# 1-O-Sinapoylglucose

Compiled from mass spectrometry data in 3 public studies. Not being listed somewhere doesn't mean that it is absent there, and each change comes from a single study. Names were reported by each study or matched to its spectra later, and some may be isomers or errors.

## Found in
- leaf (Arabidopsis thaliana): 1 study
- fine root (Festuca rubra): 1 study
- leaf (Galium mollugo): 1 study
- fine root (Galium mollugo): 1 study
- leaf (Kandelia obovata): 1 study
- fine root (Lotus corniculatus): 1 study
- leaf (Plantago media): 1 study
- fine root (Plantago media): 1 study
- leaf (Prunella vulgaris): 1 study
- fine root (Prunella vulgaris): 1 study
- fine root (Trisetum flavescens): 1 study

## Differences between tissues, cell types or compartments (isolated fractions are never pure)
- Prunella vulgaris | leaf vs fine root | 4.2-fold lower (n=28)